**SM 40:2**

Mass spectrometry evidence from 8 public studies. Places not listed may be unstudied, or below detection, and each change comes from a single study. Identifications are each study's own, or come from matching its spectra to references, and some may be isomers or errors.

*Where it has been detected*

• blood plasma (Homo sapiens) — 2 studies
• blood serum (Homo sapiens) — 2 studies
• colorectal cancer organoids (Homo sapiens) — 1 study
• CD8-positive T cells (Mus musculus) — 1 study
• liver (Rattus norvegicus) — 1 study

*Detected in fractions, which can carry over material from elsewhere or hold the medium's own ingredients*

• brain, synaptic junctions (Mus musculus) — 1 study